## Polar metabolites and lipids in membrane vesicles from the lactic acid bacterium Lactococcus lactis

Lactococcus lactis is a Gram-positive lactic acid bacterium used in dairy fermentation and as a probiotic. Although it lacks an outer membrane, it releases membrane vesicles, which the study calls OMVs and tested as a vaccine carrier against chronic MRSA bone infection. Vesicles were isolated from cultures, matched by protein content, extracted with a methanol–acetonitrile–water solvent, and profiled by hydrophilic-interaction LC-MS in negative ion mode. The study highlights nicotinamide metabolism and NAD+ in these vesicles as an anti-inflammatory factor.

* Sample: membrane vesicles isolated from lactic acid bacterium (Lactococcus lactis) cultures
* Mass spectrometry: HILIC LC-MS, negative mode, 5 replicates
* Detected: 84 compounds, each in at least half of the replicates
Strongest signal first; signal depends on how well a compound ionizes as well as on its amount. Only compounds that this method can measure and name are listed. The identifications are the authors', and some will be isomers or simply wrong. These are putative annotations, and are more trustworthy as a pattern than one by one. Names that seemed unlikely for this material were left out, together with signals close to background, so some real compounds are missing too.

* Lactic acid
* Oleic acid
* Palmitic acid
* Hydroxyisocaproic acid
* Pyroglutamic acid
* Phenylalanine
* N2-Acetylornithine
* Uracil
* Phosphate
* Pyruvic acid
* 2-Hydroxy-3-methylbutyric acid
* Glyceric acid
* Phenyllactic acid
* Malic acid
* Hypoxanthine
* GABA
* 3-Methyl-2-oxovaleric acid
* NAD+
* Alanine
* Pro-Asp
* Fructose 6-phosphate
* Palmitoleic acid
* Phenylpyruvic acid
* UDP-N-acetylglucosamine
* 2-Oxobutanoic acid
* PG 18:1_18:1
* UDP-glucose
* Myristic acid
* PG 16:0_18:1
* Serine
* Thymine
* Histidine
* Pyrophosphate
* Glycine
* Val-Ile
* Fructose 1,6-bisphosphate
* 3-Methyl-2-oxobutanoic acid
* Pantothenic acid
* Glycerol 3-phosphate
* N-Acetylmuramic acid
* Hydroxyphenyllactic acid
* Ala-Glu
* Ser-Pro
* UDP-N-acetylmuramic acid
* Xanthine
* N6-Acetyllysine
* Orotic acid
* Pro-Tyr
* Fumaric acid
* 3-Phosphoglyceric acid
* Thr-Pro
* Pro-Leu
* Pseudouridine
* Sedoheptulose 7-phosphate
* Indolelactic acid
* dTMP
* 6-Phosphogluconic acid
* Val-Phe
* N-Acetylglucosamine 1-phosphate
* UDP
* Ser-Tyr
* dGDP
* N-Acetylglucosamine
* Trp-Asp
* Thr-Leu
* Ala-Ile
* Thr-Ala
* Tyr-His
* Ala-Ser
* Thr-Asn
* Xanthosine
* IMP
* Thr-Thr
* Val-Met
* Phosphoenolpyruvic acid
* Ser-His
* Ser-Asp
* Ala-Tyr
* dTDP
* 4'-Phosphopantothenic acid
* Thr-Ser
* Phe-Leu
* Ala-Phe
* Ala-Lys

Lactic acid, the end product of fermentation in these bacteria, leads the list by a wide margin. Several 2-hydroxy acids made by reducing keto acids derived from amino acids are present, including hydroxyisocaproic, 2-hydroxy-3-methylbutyric, phenyllactic, hydroxyphenyllactic and indolelactic acids, a typical feature of lactic acid bacteria metabolism. NAD+ is detected, and many dipeptides appear, which may partly come from the peptide-rich growth medium.